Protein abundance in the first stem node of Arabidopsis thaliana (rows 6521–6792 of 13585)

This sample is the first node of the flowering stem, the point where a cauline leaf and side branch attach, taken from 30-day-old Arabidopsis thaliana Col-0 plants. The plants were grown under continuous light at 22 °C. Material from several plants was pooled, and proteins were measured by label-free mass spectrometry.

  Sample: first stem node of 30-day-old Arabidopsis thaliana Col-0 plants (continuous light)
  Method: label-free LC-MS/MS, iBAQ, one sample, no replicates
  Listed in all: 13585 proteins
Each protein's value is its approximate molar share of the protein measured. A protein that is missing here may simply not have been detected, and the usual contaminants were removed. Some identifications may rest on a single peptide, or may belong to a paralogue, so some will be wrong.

Pentatricopeptide repeat-containing protein At3g49240, mitochondrial (EMB1796): 6.2 ppm; Elongator complex protein 2 (ELP2): 6.2 ppm; L-gulonolactone oxidase 5 (GULLO5): 6.2 ppm; F7A19.25 protein (At1g14170): 6.2 ppm; (thale cress) hypothetical protein (At3g17300): 6.2 ppm; Zinc finger transcription factor YY1 (YY1): 6.2 ppm; Ribosome biogenesis protein BOP1 homolog (BOP1): 6.2 ppm; F-box protein SKIP16 (SKIP16): 6.2 ppm; Coenzyme Q-binding protein COQ10 START domain-containing protein (At4g01883): 6.2 ppm; Transcription factor bHLH80 (BHLH80): 6.2 ppm; Signal recognition particle 9 kDa protein (SRP9): 6.2 ppm; GATA transcription factor 28 (GATA28): 6.2 ppm; AT1G21660 protein (At1g21660): 6.2 ppm.
Large ribosomal RNA subunit accumulation protein YCED homolog 2, chloroplastic (At3g19800): 6.2 ppm; Proline transporter 1 (PROT1): 6.2 ppm; NADPH:adrenodoxin oxidoreductase, mitochondrial (MFDR): 6.2 ppm; Interactor of constitutive active ROPs 4 (ICR4): 6.2 ppm; RING-type E3 ubiquitin transferase (At3g61180): 6.2 ppm; Lung seven transmembrane receptor family protein (At3g09570): 6.2 ppm; Scarecrow-like transcription factor 11 (SCL11) (At5g59460): 6.2 ppm; Receptor-like protein 4 (RLP4): 6.2 ppm; Pentatricopeptide repeat-containing protein At1g22960, mitochondrial (At1g22960): 6.2 ppm; Uncharacterized protein At4g24810 (At4g24810): 6.2 ppm; Protein KTI12 homolog (KTI12): 6.2 ppm; Uncharacterized protein (At5g53800): 6.2 ppm; At1g32160/F3C3_6 (At1g32160): 6.2 ppm.
Trichohyalin-like protein (DUF3444) (At4g27980): 6.1 ppm; Pectinesterase 1 (PME1): 6.1 ppm; Polyamine oxidase 2 (PAO2): 6.1 ppm; Cyclin-dependent kinase D-2 (CDKD-2): 6.1 ppm; COBRA-like protein 7 (COBL7): 6.1 ppm; Elongator complex protein 1 (ELP1): 6.1 ppm; At1g65030 (At1g65030): 6.1 ppm; Protein kinase domain-containing protein (At4g24100): 6.1 ppm; NifU-like protein 2, chloroplastic (NIFU2): 6.1 ppm; Calmodulin-interacting protein 111 (CIP111): 6.1 ppm; AT5G43400: 6.1 ppm; Protein IQ-DOMAIN 14 (IQD14): 6.1 ppm; Protein LEO1 homolog (VIP4): 6.1 ppm.
Probable pre-mRNA-splicing factor ATP-dependent RNA helicase DEAH3 (At2g47250): 6.1 ppm; Uncharacterized protein At1g15410 (At1g15410): 6.1 ppm; ARM repeat superfamily protein (At1g05960): 6.1 ppm; Eukaryotic translation initiation factor 5A-1 (ELF5A-1): 6.1 ppm; Uncharacterized protein At1g17030/F20D23_27 (At1g17030): 6.1 ppm; Actin-related protein 2/3 complex subunit 3 (ARPC3): 6.1 ppm; Ubiquitin-like domain-containing CTD phosphatase (At4g06599): 6.1 ppm; Probable methyltransferase PMT25 (At2g34300): 6.1 ppm; Probable protein S-acyltransferase 14 (PAT14): 6.1 ppm; Partner of Y14 and mago (PYM): 6.1 ppm; Alpha,alpha-trehalose-phosphate synthase [UDP-forming] 6 (TPS6): 6.1 ppm; S-adenosyl-L-methionine-dependent methyltransferases superfamily protein (At5g40830): 6.1 ppm; Serine/threonine-protein kinase RIPK (RIPK): 6.1 ppm.
Putative metallophosphoesterase At3g03305 (At3g03305): 6.1 ppm; Apoptosis inhibitory protein 5 (API5) (At1g29030): 6.1 ppm; Casein kinase 1-like protein 12 (CKL12): 6.1 ppm; Lysine-specific demethylase JMJ14 (JMJ14): 6.1 ppm; Mental retardation GTPase activating protein (At3g02500): 6 ppm; AT1G61980: 6 ppm; Uncharacterized protein At2g25270 (At2g25270): 6 ppm; GATA transcription factor 25 (GATA25): 6 ppm; Disease resistance protein, putative (At1g72910): 6 ppm; Leucine-rich repeat (LRR) family protein (At5g22320): 6 ppm; Maltose excess protein 1, chloroplastic (MEX1): 6 ppm; RNA polymerase II C-terminal domain phosphatase-like 1 (CPL1): 6 ppm; Receptor-like protein 57 (RLP57): 6 ppm.
Uncharacterized protein (At3g61670): 6 ppm; Acireductone dioxygenase 2 (ARD2): 6 ppm; Probable arabinose 5-phosphate isomerase (SETH3): 6 ppm; rhamnogalacturonan endolyase (At1g09910): 6 ppm; Probable serine/threonine-protein phosphatase 2A regulatory subunit B'' subunit TON2 (TON2): 6 ppm; TRM11: 6 ppm; Probable protein phosphatase 2C 33 (PPC6-1): 6 ppm; S-sulfo-L-cysteine synthase (O-acetyl-L-serine-dependent), chloroplastic (CS26): 6 ppm; Cytochrome P450 71B34 (CYP71B34): 6 ppm; Formiminotransferase cyclodeaminase-like protein (FTCD-L): 6 ppm; Glucomannan 4-beta-mannosyltransferase 2 (CSLA2): 6 ppm; Probable receptor-like protein kinase At2g23200 (At2g23200): 6 ppm; ZCW7 (At1g59600): 6 ppm.
Uncharacterized protein AT4g32920 (At4g32920): 6 ppm; Myosin-14 (XI-H): 6 ppm; Glucan endo-1,3-beta-glucosidase 9 (At5g58480): 6 ppm; PTI1-like tyrosine-protein kinase 3 (PTI13): 6 ppm; Germin-like protein subfamily 1 member 1 (GLP7): 6 ppm; Serine/threonine-protein kinase SRK2B (SRK2B): 6 ppm; ATP-dependent zinc metalloprotease FTSH 9, chloroplastic (FTSH9): 6 ppm; At1g64300/F15H21_13 (At1g64300): 6 ppm; Translation initiation factor IF3-1, mitochondrial (IF3-1): 6 ppm; Probable phospholipid-transporting ATPase 11 (ALA11): 6 ppm; Lysine-specific demethylase JMJ21 (JMJ21): 6 ppm; Serine-threonine kinase receptor-associated protein (At1g15470): 6 ppm; Tubulin-folding cofactor D (TFCD): 6 ppm.
Probable apyrase 5 (APY5): 6 ppm; Protein CYSTEINE-RICH TRANSMEMBRANE MODULE 12 (CYSTM12): 6 ppm; Remorin family protein (At1g13920): 6 ppm; Integrin-linked protein kinase family (At3g58760): 6 ppm; Glycolate oxidase 3 (GLO5): 6 ppm; Uncharacterized protein (At2g24395): 5.9 ppm; At1g61690 (At1g61690): 5.9 ppm; Alpha/beta-Hydrolases superfamily protein (At3g48410): 5.9 ppm; At2g32500 (At2g32500): 5.9 ppm; Transmembrane protein (At5g40640): 5.9 ppm; Pantoate--beta-alanine ligase (At5g48840): 5.9 ppm; Thermospermine synthase ACAULIS5 (ACL5): 5.9 ppm; Sister-chromatid cohesion protein 3 (SCC3): 5.9 ppm.
Pantothenate kinase 1 (PANK1): 5.9 ppm; UDP-glycosyltransferase 75B1 (UGT75B1): 5.9 ppm; Cationic amino acid transporter 9, chloroplastic (CAT9): 5.9 ppm; sks10: 5.9 ppm; Ubiquitin-conjugating enzyme E2 5 (UBC5): 5.9 ppm; Pescadillo homolog (PES): 5.9 ppm; WPP domain-associated protein (WAP): 5.9 ppm; Peroxisomal (S)-2-hydroxyacid oxidase GLO4 (GLO4): 5.9 ppm; CMP-sialic acid transporter 2 (At2g43240): 5.9 ppm; 30-kDa cleavage and polyadenylation specificity factor 30 (CPSF30): 5.9 ppm; Serine/threonine-protein phosphatase 2A activator (At4g08960): 5.9 ppm; Metallo-beta-lactamase family protein (At4g33540): 5.9 ppm; Protein REDUCED WALL ACETYLATION 3 (RWA3): 5.9 ppm.
Cytochrome P450 71B20 (CYP71B20): 5.9 ppm; non-specific serine/threonine protein kinase (At3g15220): 5.9 ppm; Plasmodesmata-located protein 6 (PDLP6): 5.9 ppm; ABC transporter F family member 5 (ABCF5): 5.9 ppm; AT1G24560: 5.9 ppm; Probable alpha,alpha-trehalose-phosphate synthase [UDP-forming] 8 (TPS8): 5.9 ppm; Tetrapyrrole-binding protein, chloroplastic (GUN4): 5.9 ppm; 3-ketoacyl-CoA synthase 9 (KCS9): 5.9 ppm; Protein CHLORORESPIRATORY REDUCTION 41, chloroplastic (CRR41): 5.8 ppm; Protein NBR1 homolog (NBR1): 5.8 ppm; non-specific serine/threonine protein kinase (At5g01950): 5.8 ppm; Putative cysteine-rich receptor-like protein kinase 23 (CRK23): 5.8 ppm; CAX-interacting protein 4 (CXIP4): 5.8 ppm.
Uncharacterized protein (At2g35736): 5.8 ppm; DNA-directed RNA polymerase I subunit 1 (NRPA1): 5.8 ppm; Lysine histidine transporter-like 8 (AATL1): 5.8 ppm; F23A5.4 protein (At1g80690): 5.8 ppm; Protein IRX15-LIKE (IRX15-L): 5.8 ppm; DNA replication licensing factor MCM4 (MCM4): 5.8 ppm; Small ribosomal subunit protein mS23 (At1g26750): 5.8 ppm; Fe2OG dioxygenase domain-containing protein (At1g35190): 5.8 ppm; Casein kinase 1-like protein 7 (CKL7): 5.8 ppm; Probable sucrose-phosphatase 3a (SPP3A): 5.8 ppm; Xyloglucan O-acetyltransferase 1 (AXY4): 5.8 ppm; Uncharacterized protein At4g23440 (At4g23440): 5.8 ppm; Xylogalacturonan beta-1,3-xylosyltransferase (XGD1): 5.8 ppm.
Probable xyloglucan endotransglucosylase/hydrolase protein 18 (XTH18): 5.8 ppm; Carbohydrate esterase, putative (DUF303) (At3g53010): 5.8 ppm; ER lumen protein retaining receptor family protein (At2g21190): 5.8 ppm; Uncharacterized protein (At1g20430): 5.8 ppm; Peptidyl-prolyl cis-trans isomerase CYP63 (CYP63): 5.8 ppm; Phosphoribosylformylglycinamidine synthase (At2g43235): 5.8 ppm; At2g46000 (At2g46000): 5.8 ppm; Acetamidase/Formamidase family protein (At4g37560): 5.8 ppm; Protein BLISTER (BLI): 5.8 ppm; (thale cress) hypothetical protein (At3g05050): 5.8 ppm; Aluminum induced protein with YGL and LRDR motifs (At3g15450): 5.8 ppm; Double-stranded RNA-binding protein 4 (DBR4): 5.8 ppm; ABC transporter I family member 21 (ABCI21): 5.8 ppm.
DNA helicase (At2g03270): 5.8 ppm; RanBP2-type zinc finger protein At1g67325 (At1g67325): 5.8 ppm; Myosin-12 (XI-F): 5.8 ppm; Cytochrome P450 81F1 (CYP81F1): 5.8 ppm; Protein TAB2 homolog, chloroplastic (ATAB2): 5.8 ppm; EIF3B-2: 5.8 ppm; Protein NPGR2 (NPGR2): 5.8 ppm; Aquaporin TIP4-1 (TIP4-1): 5.8 ppm; P-loop containing nucleoside triphosphate hydrolases superfamily protein (At5g61450): 5.8 ppm; Probable WRKY transcription factor 4 (WRKY4): 5.8 ppm; Glutathione S-transferase U7 (GSTU7): 5.8 ppm; Protein ORANGE-LIKE, chloroplastic (ORLIKE): 5.8 ppm; Coiled-coil domain-containing protein SCD2 (At5g13260): 5.8 ppm.
Receptor-like serine/threonine-protein kinase SD1-8 (SD18): 5.8 ppm; Alkaline/neutral invertase A, mitochondrial (INVA): 5.8 ppm; NifU-like protein 3, chloroplastic (NIFU3): 5.8 ppm; Subtilisin-like protease SBT4.12 (SBT4.12): 5.8 ppm; Small RNA degrading nuclease 3 (SDN3): 5.8 ppm; Polyadenylate-binding protein-interacting protein 12 (CID12): 5.8 ppm; Mitochondrial inner membrane protease subunit 2 (At3g08980): 5.7 ppm; (thale cress) hypothetical protein (At4g08690): 5.7 ppm; Golgin candidate 2 (GC2): 5.7 ppm; Protein FAR1-RELATED SEQUENCE 8 (FRS8): 5.7 ppm; Vacuolar protein-sorting-associated protein 37 homolog 1 (VPS37-1): 5.7 ppm; Aberrant root formation protein 4 (ALF4): 5.7 ppm; Plant UBX domain-containing protein 9 (PUX9): 5.7 ppm.
(thale cress) hypothetical protein (At2g33435): 5.7 ppm; Uncharacterized protein At5g06220 (At5g06220): 5.7 ppm; Phosphatidylinositol 4-phosphate 5-kinase 8 (PIP5K8): 5.7 ppm; Vacuolar protein sorting-associated protein 60.2 (VPS60-2): 5.7 ppm; xyloglucan O-acetyltransferase 2 (AXY4L): 5.7 ppm; CDPK-related kinase 4 (CRK4): 5.7 ppm; COX assembly mitochondrial protein (At5g16060): 5.7 ppm; Calcium-dependent protein kinase 28 (CPK28): 5.7 ppm; ATRPAC42: 5.7 ppm; Probable LRR receptor-like serine/threonine-protein kinase At1g07650 (At1g07650): 5.7 ppm; P-loop containing nucleoside triphosphate hydrolases superfamily protein (At3g19740): 5.7 ppm; Basic-leucine zipper (BZIP) transcription factor family protein (At1g58110): 5.7 ppm; Histone deacetylase 6 (HDA6): 5.7 ppm.
F13K23.8 protein (At1g12830): 5.7 ppm; Exosome complex exonuclease RRP44 homolog A (RRP44A): 5.7 ppm; Zinc finger protein ZOP1 (ZOP1): 5.7 ppm; Zinc finger protein ENHYDROUS (ENY): 5.7 ppm; At2g41950/T6D20.26 (At2g41950): 5.7 ppm; Probable serine/threonine-protein kinase PBL19 (PBL19): 5.7 ppm; DNA repair protein recA homolog 3, mitochondrial (At2g19490): 5.7 ppm; Expressed protein (At2g26340): 5.7 ppm; Exocyst complex component EXO70B1 (EXO70B1): 5.7 ppm; Putative ankyrin (At2g03430): 5.7 ppm; (thale cress) hypothetical protein (At3g29170): 5.7 ppm; Xyloglucan endotransglucosylase/hydrolase protein 22 (XTH22): 5.7 ppm; Mediator of RNA polymerase II transcription subunit 4 (MED4): 5.7 ppm.
Probable carboxylesterase 2 (CXE2): 5.7 ppm; Sugar transport protein 4 (STP4): 5.7 ppm; Cationic amino acid transporter 8, vacuolar (CAT8): 5.7 ppm; Protein PLASTID TRANSCRIPTIONALLY ACTIVE 14 (PTAC14): 5.7 ppm; CBS domain-containing protein CBSX6 (CBSX6): 5.7 ppm; Uncharacterized protein AT4g31360 (At4g31360): 5.7 ppm; AT1G50120: 5.7 ppm; Pentatricopeptide repeat-containing protein At1g10270 (GRP23): 5.6 ppm; Protein EMSY-LIKE 4 (EML4): 5.6 ppm; Suppressor of RPS4-RLD 1 (SRFR1): 5.6 ppm; Casein kinase II subunit alpha-1 (CKA1): 5.6 ppm; Metal tolerance protein 1 (MTP1): 5.6 ppm; O-fucosyltransferase 35 (OFUT35): 5.6 ppm.
F-box protein At3g58530 (At3g58530): 5.6 ppm; Protein phosphatase 2C 70 (KAPP): 5.6 ppm; Cytochrome P450 71B23 (CYP71B23): 5.6 ppm; T12C22.21 protein (At1g44920): 5.6 ppm; Cyclin-dependent kinase G1 (CDKG1): 5.6 ppm; Uncharacterized protein At1g73460 (At1g73460): 5.6 ppm; Peroxisomal ATPase PEX1 (PEX1): 5.6 ppm; Ribose-phosphate pyrophosphokinase 1, chloroplastic (PRS1): 5.6 ppm; Signal peptide peptidase-like 1 (SPPL1): 5.6 ppm; Mitogen-activated protein kinase 12 (MPK12): 5.6 ppm; Probable LRR receptor-like serine/threonine-protein kinase At5g65240 (At5g65240): 5.6 ppm; AT4G15010 protein (At4g15010): 5.6 ppm; Serine/threonine protein phosphatase 2A 57 kDa regulatory subunit B' theta isoform (B'THETA): 5.6 ppm.
ABC transporter B family member 2 (ABCB2): 5.6 ppm; Uncharacterized protein (At2g17300): 5.6 ppm; (thale cress) hypothetical protein (At3g07790): 5.6 ppm; Expressed protein (At1g23600): 5.6 ppm; Vesicle-associated membrane protein 722 (VAMP722): 5.6 ppm; (thale cress) hypothetical protein (At5g09270): 5.6 ppm; Protein REDUCED CHLOROPLAST COVERAGE 2 (REC2): 5.6 ppm; Mitochondrial glycoprotein family protein (At4g31930): 5.6 ppm; Putative E3 ubiquitin-protein ligase XBAT35 (XBAT35): 5.6 ppm; KH domain-containing protein (At4g10070): 5.6 ppm; Snurportin-1 (At4g24880): 5.6 ppm; Serine carboxypeptidase-like 12 (SCPL12): 5.6 ppm; F1N19.7 (At1g64500): 5.6 ppm.
Uncharacterized protein At2g32640 (At2g32640): 5.6 ppm; AT5G10700: 5.6 ppm; AT3G57000: 5.6 ppm; AT4G24370: 5.6 ppm; Probable pectinesterase/pectinesterase inhibitor 12 (PME12): 5.5 ppm; Hsp70-Hsp90 organizing protein 3 (HOP3): 5.5 ppm; Uncharacterized protein (At1g27435): 5.5 ppm; Putative chloride channel-like protein CLC-g (CLC-G): 5.5 ppm; (thale cress) hypothetical protein (At1g73940): 5.5 ppm; Cyclin-L1-1 (CYCL1-1): 5.5 ppm; Wall-associated receptor kinase 1 (WAK1): 5.5 ppm; Sister chromatid cohesion 1 protein 4 (SYN4): 5.5 ppm; (thale cress) hypothetical protein (At3g04710): 5.5 ppm.
(thale cress) hypothetical protein (At1g28510): 5.5 ppm; non-specific serine/threonine protein kinase (At3g59110): 5.5 ppm; AT4G10860: 5.5 ppm; AT5G45500: 5.5 ppm; tRNase Z TRZ2, chloroplastic (TRZ2): 5.5 ppm; Threonylcarbamoyl-AMP synthase (At3g01920): 5.5 ppm; Probable aquaporin PIP2-8 (PIP2-8): 5.5 ppm; Uncharacterized protein At1g76060 (At1g76060): 5.5 ppm; Phosphatidylinositol 3-kinase VPS34 (VPS34): 5.5 ppm; RNA-binding (RRM/RBD/RNP motifs) family protein (At2g44710): 5.5 ppm; Cellulose synthase A catalytic subunit 2 [UDP-forming] (CESA2): 5.5 ppm; BTB/POZ domain-containing protein At5g41330 (At5g41330): 5.5 ppm.